## 5-Methyluridine

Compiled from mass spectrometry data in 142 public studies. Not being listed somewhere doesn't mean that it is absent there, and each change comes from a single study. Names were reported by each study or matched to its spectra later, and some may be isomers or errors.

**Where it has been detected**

• blood plasma (Homo sapiens) [15 studies]
• feces (Mus musculus) [14 studies]
• blood serum (Homo sapiens) [10 studies]
• feces (Homo sapiens) [10 studies]
• blood serum (Mus musculus) [9 studies]
• cecal contents (Mus musculus) [8 studies]
• urine (Homo sapiens) [5 studies]
• liver (Mus musculus) [4 studies]
• blood plasma (Bos taurus) [2 studies]
• feces (Bos taurus) [2 studies]
• cecal contents (Gallus gallus) [2 studies]
• saliva (Homo sapiens) [2 studies]
• breast milk (Homo sapiens) [2 studies]
• blood plasma (Mus musculus) [2 studies]
• colon (Mus musculus) [2 studies]
• brain (Mus musculus) [2 studies]
• grain (Oryza sativa) [2 studies]
• blood serum (Rattus norvegicus) [2 studies]
• liver (Rattus norvegicus) [2 studies]
• salivary gland (Aedes aegypti) [1 study]
• cultured cells (Aeromonas veronii) [1 study]
• seed (Amaranthus caudatus) [1 study]
• seed (Amaranthus cruentus) [1 study]
• seed (Amaranthus hypochondriacus) [1 study]
• coelomic fluid (Azumapecten farreri) [1 study]
• brain (Bombus terrestris) [1 study]
• jejunum (Bos grunniens) [1 study]
• jejunum (Bos grunniens with Escherichia coli) [1 study]
• jejunum (Bos grunniens with Escherichia coli with Pediococcus pentosaceus) [1 study]
• blood serum (Bos taurus) [1 study]
• ovary (Capra hircus) [1 study]
• intestinal contents (Cyprinus carpio) [1 study]
• whole body (Drosophila melanogaster) [1 study]
• feces (Felis catus) [1 study]
• lung (Gallus gallus) [1 study]
• lung (Gallus gallus with Avian orthoavulavirus 1) [1 study]
• HEK293 cells (Homo sapiens) [1 study]
• colostrum (Homo sapiens) [1 study]
• kidney (Homo sapiens) [1 study]
• bronchial epithelial lining fluid (Homo sapiens) [1 study]
• sputum (Homo sapiens) [1 study]
• Ramos cells (Homo sapiens) [1 study]
• PC-3M cells (Homo sapiens) [1 study]
• skin (Homo sapiens) [1 study]
• patient-derived xenograft tumor (Homo sapiens with Mus musculus) [1 study]
• breast tumor (Homo sapiens) [1 study]
• MCF-7 cells (Homo sapiens) [1 study]
• MDA-MB-231 cells (Homo sapiens) [1 study]
• glioblastoma xenograft (Homo sapiens with Mus musculus) [1 study]
• colorectum (Homo sapiens) [1 study]
• pancreas (Homo sapiens) [1 study]
• Panc 10.05 cells (Homo sapiens) [1 study]
• ISE6 cells (Ixodes scapularis) [1 study]
• ISE6 cells (Ixodes scapularis with Anaplasma phagocytophilum) [1 study]
• ISE6 cells (Ixodes scapularis with Borrelia burgdorferi) [1 study]
• ISE6 cells (Ixodes scapularis with Rickettsia buchneri) [1 study]
• seed (Medicago truncatula) [1 study]
• feces (Mus musculus with Romboutsia ilealis) [1 study]
• feces (Mus musculus with Rhizopus microsporus) [1 study]
• hepatocellular carcinoma (Mus musculus) [1 study]
• colon contents (Mus musculus) [1 study]
• MSIE cells (Mus musculus) [1 study]
• gastrocnemius muscle (Mus musculus) [1 study]
• intestinal contents (Mus musculus) [1 study]
• colonic contents (Mus musculus) [1 study]
• gut contents (Mus musculus) [1 study]
• embryonic stem cells (Mus musculus) [1 study]
• placenta (Mus musculus) [1 study]
• fetal serum (Mus musculus) [1 study]
• quadriceps muscle (Mus musculus) [1 study]
• embryonic fibroblasts (Mus musculus) [1 study]
• kidney (Mus musculus) [1 study]
• striatum (Mus musculus) [1 study]
• heart (Mus musculus) [1 study]
• blood plasma (Oryctolagus cuniculus) [1 study]
• longissimus dorsi muscle (Ovis aries) [1 study]
• colon (Rattus norvegicus) [1 study]
• cecal content (Rattus norvegicus) [1 study]
• urine (Rattus norvegicus) [1 study]
• kidney (Rattus norvegicus) [1 study]
• cultured cells (Salmonella enterica) [1 study]
• cultured cells (Streptomyces virginiae) [1 study]
• blood serum (Sus scrofa) [1 study]
• heart (Sus scrofa) [1 study]
• aerobic granular sludge (microbial community) [1 study]
• supragingival dental plaque (microbial community with Homo sapiens) [1 study]
• hindgut (microbial community with Bombus terrestris) [1 study]

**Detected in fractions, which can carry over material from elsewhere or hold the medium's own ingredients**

• duodenum, mucus (Camelus bactrianus) [1 study]
• jejunum, mucus (Camelus bactrianus) [1 study]
• ileum, mucus (Camelus bactrianus) [1 study]
• cultured cells, culture medium (Escherichia coli) [1 study]
• Ect1/E6E7 cells, culture medium (Homo sapiens) [1 study]
• Ect1/E6E7 cells, culture medium (Homo sapiens with Lactobacillus crispatus) [1 study]
• End1/E6E7 cells, culture medium (Homo sapiens) [1 study]
• End1/E6E7 cells, culture medium (Homo sapiens with Lactobacillus crispatus) [1 study]
• VK2/E6E7 cells, culture medium (Homo sapiens) [1 study]
• VK2/E6E7 cells, culture medium (Homo sapiens with Lactobacillus crispatus) [1 study]
• HepaRG cells, culture medium (Homo sapiens) [1 study]
• MSIE cells, culture medium (Mus musculus) [1 study]
• cultured cells, culture medium (Streptomyces sp. HU2014) [1 study]
• synthetic bacterial community culture, culture medium (microbial community) [1 study]

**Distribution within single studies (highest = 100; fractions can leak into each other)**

• Camelus bactrianus: ileum mucus 100, jejunum mucus 80, duodenum mucus 19

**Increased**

• transplant recipients without GvHD (day 90) vs healthy sibling donors — EDTA blood plasma of adults — 1.7-fold (n=31)
• transplant recipients at acute GvHD onset vs healthy sibling donors — EDTA blood plasma of adults — 2.3-fold (n=12)
• carbapenem-susceptible K. pneumoniae sepsis vs culture-negative sepsis — serum of adult sepsis patients — 1.9-fold (n=15)
• DSS-induced colitis vs healthy control — colon tissue of male C57BL/6 mice — 3.7-fold (n=6)
• ssrA (tmRNA) deletion vs wild type — Aeromonas veronii C4 cells — 2-fold (n=6)
• cefoperazone in drinking water vs clean water — feces of mice — 1.9-fold (n=5)
• 12 months vs 6 months, vaginally delivered non-allergic infants — feces of human infants at risk of allergy — 2-fold (n=39)
• ERRα knockout vs wild type — hearts of 15-week-old male FVB mice — 1.9-fold (n=8)
• ErbB2 knock-in plus ERRα knockout vs wild type — hearts of 15-week-old male FVB mice — 1.9-fold (n=8)
• ErbB2 knock-in plus ERRα knockout vs ErbB2 knock-in alone — hearts of 15-week-old male FVB mice — 1.8-fold (n=8)
• chronic kidney disease vs healthy — human urine — 2.8-fold (n=9)

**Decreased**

• broth after Fusobacterium mortiferum growth vs uninoculated broth — brain heart infusion broth culture medium of Fusobacterium mortiferum ATCC 25557 — 2.8-fold (n=4)
• tylosin-selected macrolide-resistant strain vs sensitive parent strain — Streptococcus suis ATCC 700794 cells grown in Todd-Hewitt broth to exponential phase — 2.6-fold (n=6)
• Pkm2 knockout (4-hydroxytamoxifen-induced Cre-ER) vs wild type — immortalized mouse embryonic fibroblasts (Pkm2 floxed, Cre-ER) — 2.7-fold (n=4)
• high-fat diet vs control diet — feces of mice — 3.7-fold (n=3)
• black rice varieties vs red rice varieties — mature unmilled grains of Asian rice (Oryza sativa) varieties — 1.5-fold (n=24)
• ccRCC tumour vs adjacent normal kidney — surgically resected human kidney tissue from clear cell renal cell carcinoma patients — 3.6-fold (n=11)
• postnatal day 56 vs postnatal day 21, vehicle-treated — liver of C57BL/6 mice — 1.5-fold (n=6)
• KMT9α siRNA knockdown vs control siRNA (72 h) — human PC-3M prostate cancer cells — 1.6-fold (n=6)
• clenbuterol (5 days) vs regular water, both 60 min after i.p. glucose — quadriceps muscle of adult male C57BL/6NTac mice — 1.6-fold (n=7)
• cultivar Emerald Tassels vs Coral Fountain — mature grains of Amaranthus caudatus — 1.8-fold (n=3)
• acute wound edge day 7 vs unwounded skin — skin biopsies from the lower leg of older human adults — 1.5-fold (n=13)

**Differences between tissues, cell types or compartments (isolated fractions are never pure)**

• ileal vs duodenal Peyer's patches — Camelus bactrianus mucus — 5.4-fold higher (n=6)